## LPS 22:6

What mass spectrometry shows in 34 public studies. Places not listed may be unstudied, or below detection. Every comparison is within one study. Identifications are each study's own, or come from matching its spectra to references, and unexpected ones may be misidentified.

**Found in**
- brain (Mus musculus); 5 studies
- liver (Mus musculus); 3 studies
- hippocampus (Mus musculus); 3 studies
- heart (Mus musculus); 3 studies
- colon (Mus musculus); 2 studies
- ovary (Capra hircus); 1 study
- uterus (Capra hircus); 1 study
- hepatopancreas (Eriocheir sinensis); 1 study
- myometrium (Homo sapiens); 1 study
- heart left ventricle (Homo sapiens); 1 study
- 786-O xenograft tumor (Homo sapiens with Mus musculus); 1 study
- breast cancer cell lines (Homo sapiens); 1 study
- glioblastoma (Mus musculus); 1 study
- bone marrow-derived dendritic cells (Mus musculus); 1 study
- striatum (Mus musculus); 1 study
- frontal lobe (Mus musculus); 1 study
- skin wound (Mus musculus); 1 study
- subcutaneous adipose tissue (Mus musculus); 1 study
- kidney (Mus musculus); 1 study
- inner ear (Mus musculus); 1 study
- brown adipose tissue (Mus musculus); 1 study
- cerebral cortex (Mus musculus); 1 study
- blood serum (Mus musculus); 1 study
- bone marrow stromal cells (Mus musculus); 1 study
- ovary (Mytilus edulis); 1 study
- testis (Mytilus edulis); 1 study

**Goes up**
- Rhein hydrogel vs vehicle [biofilm-infected diabetic skin wound tissue of C57BL/6J mice]: 1.6× (n=3)

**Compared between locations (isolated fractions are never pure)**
- ovary vs testis [Mytilus edulis]: 5.1× lower (n=43)